## Lipids and acylcarnitines in blood plasma of healthy adults

EDTA plasma was collected in the morning from healthy adults who served as age- and sex-matched controls for a study of hospitalized COVID-19 patients. Lipids (cholesteryl esters, phosphatidylcholines, lysophosphatidylcholines, sphingomyelins, di- and triacylglycerols) and acylcarnitines were quantified by a targeted panel using direct flow injection tandem mass spectrometry with isotope-labelled internal standards. Triacylglycerol names give one fatty acyl chain followed by the summed composition of the other two.

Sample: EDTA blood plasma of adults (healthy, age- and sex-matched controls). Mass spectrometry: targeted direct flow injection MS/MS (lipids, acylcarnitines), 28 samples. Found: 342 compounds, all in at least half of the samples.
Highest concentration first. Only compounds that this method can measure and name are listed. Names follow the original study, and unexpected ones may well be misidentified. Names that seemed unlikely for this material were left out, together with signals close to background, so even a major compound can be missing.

1. CE 18:2
2. PC 34:2
3. CE 18:1
4. TG 18:1_34:1
5. PC 34:1
6. CE 20:4
7. PC 36:2
8. PC 36:4
9. TG 18:1_34:2
10. TG 16:0_36:2
11. PC 36:3
12. TG 16:0_36:3
13. TG 18:1_36:2
14. TG 18:2_34:1
15. SM with a 16:0 acyl chain
16. PC 38:4
17. TG 18:1_36:3
18. CE 16:0
19. TG 18:1_32:1
20. TG 18:2_34:2
21. TG 16:0_34:1
22. TG 16:0_34:2
23. PC 38:6
24. CE 18:3
25. PC 38:5
26. LPC 16:0
27. PC 36:1
28. TG 16:0_36:4
29. TG 18:1_32:0
30. TG 18:2_36:2
31. CE 16:1
32. PC 38:3
33. CE 20:5
34. TG 18:1_36:4
35. TG 18:2_32:1
36. TG 18:1_34:3
37. TG 18:2_36:3
38. TG 16:1_34:1
39. TG 18:1_36:1
40. Carnitine
41. CE 20:3
42. TG 16:1_36:2
43. TG 16:0_32:1
44. TG 18:2_32:0
45. SM with a 18:0 acyl chain
46. PC 36:5
47. TG 18:1_32:2
48. TG 16:0_34:3
49. PC 32:1
50. TG 18:1_30:0
51. CE 22:6
52. TG 16:1_34:2
53. TG 18:3_34:1
54. TG 16:1_36:3
55. TG 18:1_30:1
56. TG 14:0_36:2
57. TG 18:2_34:0
58. PC 34:3
59. PC 40:6
60. LPC 18:2
61. TG 18:0_36:3
62. TG 14:0_36:3
63. TG 18:2_36:1
64. TG 18:0_36:2
65. LPC 18:0
66. TG 14:0_34:1
67. PC O-36:4
68. PC O-38:5
69. PC 32:0
70. TG 18:2_34:3
71. TG 16:0_32:2
72. TG 18:2_36:4
73. TG 18:0_34:2
74. CE 18:0
75. PC O-36:2
76. TG 18:3_34:2
77. LPC 18:1
78. TG 14:0_34:2
79. PC O-36:5
80. PC O-38:4
81. CE 14:0
82. TG 20:4_34:1
83. PC O-34:1
84. TG 18:1_33:1
85. PC O-34:2
86. TG 18:2_30:0
87. TG 18:3_36:2
88. TG 16:0_36:5
89. PC 40:5
90. TG 16:0_34:0
91. TG 18:2_32:2
92. SM with a 18:1 acyl chain
93. TG 16:0_32:0
94. TG 20:4_34:2
95. PC O-36:1
96. PC 38:1
97. TG 16:1_32:1
98. TG 18:1_36:5
99. TG 18:2_30:1
100. TG 16:1_36:4
101. TG 18:3_36:3
102. PC O-36:3
103. CAR 2:0
104. PC O-34:3
105. TG 20:4_36:2
106. TG 22:6_34:1
107. PC O-38:6
108. DG 18:1_18:1
109. TG 18:0_36:4
110. PC O-38:2
111. TG 18:1_35:2
112. TG 18:0_32:1
113. TG 16:1_33:1
114. PC 36:0
115. TG 18:3_32:1
116. TG 16:1_36:1
117. TG 14:0_36:4
118. PC 30:0
119. TG 16:1_34:3
120. TG 18:1_38:5
121. TG 18:1_30:2
122. PC O-38:3
123. TG 20:4_36:3
124. TG 16:0_35:2
125. TG 16:0_38:5
126. TG 16:1_32:0
127. TG 18:2_33:1
128. TG 18:1_34:4
129. TG 22:5_34:1
130. TG 16:1_34:0
131. TG 20:3_34:1
132. TG 22:6_34:2
133. TG 16:0_33:1
134. TG 16:0_38:4
135. PC O-32:1
136. PC O-40:6
137. LPC 20:4
138. TG 18:3_32:0
139. TG 18:1_33:2
140. TG 14:0_36:1
141. TG 18:1_31:0
142. PC 40:4
143. TG 18:1_32:3
144. TG 17:1_34:1
145. CE 17:1
146. TG 18:2_28:0
147. TG 18:2_35:1
148. TG 18:1_38:6
149. TG 18:0_32:2
150. TG 18:1_33:0
151. TG 16:0_38:3
152. TG 18:1_28:1
153. TG 18:0_32:0
154. TG 18:0_36:1
155. TG 16:0_30:2
156. TG 14:0_34:3
157. TG 18:1_26:0
158. TG 18:1_36:0
159. TG 18:2_36:5
160. TG 16:0_34:4
161. TG 20:5_34:1
162. TG 16:0_32:3
163. TG 16:0_35:1
164. TG 20:3_34:2
165. TG 17:0_36:3
166. TG 16:0_38:6
167. TG 18:0_34:3
168. PC 38:0
169. TG 22:5_34:2
170. TG 16:0_40:6
171. TG 20:4_32:1
172. TG 14:0_32:2
173. TG 18:3_36:4
174. CE 17:0
175. PC O-40:5
176. TG 17:1_32:1
177. TG 18:2_35:2
178. DG 16:0_16:0
179. TG 17:0_34:1
180. TG 16:0_40:7
181. TG 18:3_34:0
182. CE 22:5
183. TG 18:3_36:1
184. TG 18:2_38:5
185. TG 20:4_32:0
186. TG 20:1_34:1
187. TG 17:1_34:2
188. TG 18:2_33:2
189. PC O-34:0
190. TG 18:3_34:3
191. TG 20:3_32:1
192. TG 16:0_38:2
193. TG 18:0_30:0
194. TG 20:2_34:1
195. TG 20:4_34:0
196. TG 16:1_30:1
197. TG 18:1_35:3
198. TG 20:5_34:2
199. TG 18:2_31:0
200. PC 32:2
201. TG 17:0_34:2
202. CE 15:0
203. TG 16:0_33:2
204. TG 16:0_35:3
205. TG 18:0_30:1
206. TG 14:0_34:0
207. TG 18:2_34:4
208. LPC 14:0
209. TG 20:4_36:4
210. TG 18:2_38:4
211. PC O-40:4
212. TG 18:2_36:0
213. DG 16:0_18:1
214. TG 18:3_30:0
215. TG 20:0_34:1
216. TG 20:4_34:3
217. TG 20:1_34:2
218. TG 17:1_36:3
219. LPC 20:3
220. TG 20:5_36:2
221. TG 18:2_33:0
222. PC 34:4
223. TG 22:6_32:1
224. DG 18:1_18:2
225. TG 18:2_38:6
226. TG 16:1_36:5
227. PC O-36:0
228. TG 20:3_36:3
229. LPC 16:1
230. TG 22:6_32:0
231. TG 18:0_36:5
232. DG 16:1_18:1
233. TG 20:2_34:2
234. TG 17:0_32:1
235. PC O-40:3
236. LPC 17:0
237. TG 18:1_36:6
238. PC O-42:5
239. TG 16:0_40:8
240. TG 17:0_36:4
241. TG 16:0_37:3
242. TG 18:2_35:3
243. PC O-32:2
244. TG 16:1_28:0
245. DG 16:0_16:1
246. PC 40:3
247. TG 16:1_38:5
248. TG 22:4_34:2
249. TG 16:0_36:6
250. PC 36:6
251. TG 20:3_32:0
252. TG 16:0_28:2
253. Propionic acid
254. TG 18:0_38:6
255. TG 18:1_38:7
256. TG 20:1_32:1
257. TG 18:3_38:5
258. TG 20:4_30:0
259. DG 16:0_18:2
260. TG 20:5_36:3
261. TG 16:1_38:4
262. TG 20:2_32:1
263. TG 22:5_32:0
264. TG 20:2_32:0
265. TG 20:3_34:3
266. TG 17:1_36:4
267. TG 16:0_38:7
268. DG 18:2_18:2
269. PC 32:3
270. TG 20:3_36:4
271. CE 14:1
272. TG 20:4_32:2
273. TG 16:0_38:1
274. TG 20:3_34:0
275. TG 16:1_38:3
276. TG 17:0_34:3
277. TG 20:0_32:4
278. PC 40:2
279. TG 20:5_34:0
280. TG 20:1_34:3
281. CE 20:0
282. TG 20:0_32:3
283. PC 42:5
284. PC 42:6
285. DG 18:1_22:6
286. CE 20:1
287. PC 42:4
288. TG 17:1_34:3
289. TG 20:1_34:0
290. DG 18:1_20:4
291. DG 16:1_18:2
292. CAR 3:0
293. LPC 26:0
294. DG 18:1_18:3
295. TG 20:2_34:3
296. TG 18:3_38:6
297. TG 14:0_38:5
298. DG 17:0_18:1
299. TG 18:0_38:7
300. TG 20:1_30:1
301. TG 14:0_38:4
302. CE 22:0
303. CAR 8:0
304. TG 20:1_32:3
305. CAR 18:1
306. CAR 4:0
307. DG 14:0_18:2
308. CAR 5:0;DC
309. DG 18:1_20:3
310. CAR 6:0
311. CAR 7:0;DC
312. DG 14:0_18:1
313. CAR 9:0
314. CAR 5:0
315. CAR 12:0
316. CAR 14:1
317. CAR 10:1
318. CE 22:1
319. CAR 16:0;OH
320. CAR 5:1;DC
321. CAR 5:1
322. CAR 4:0;OH
323. CAR 16:0
324. CAR 14:1;OH
325. CAR 14:2;OH
326. LPC 24:0
327. CAR 12:1
328. CAR 14:0
329. CAR 16:1;OH
330. CAR 10:0
331. CAR 14:2
332. CAR 16:1
333. CAR 18:0
334. CAR 18:2
335. CAR 10:2
336. CAR 12:0;DC
337. CAR 5:0;OH
338. CAR 4:1
339. CAR 5:0;MDC
340. TG 20:1_26:1
341. CAR 18:1;OH
342. CAR 16:2

Cholesteryl linoleate (CE 18:2) ranks highest, followed by PC 34:2, cholesteryl oleate, TG 18:1_34:1 and PC 34:1; cholesteryl esters and phosphatidylcholines make up the core and surface of circulating lipoproteins. Triacylglycerols built mainly from oleate, palmitate and linoleate are the most prominent glycerolipids, and free carnitine leads the carnitine species well above the individual acylcarnitines.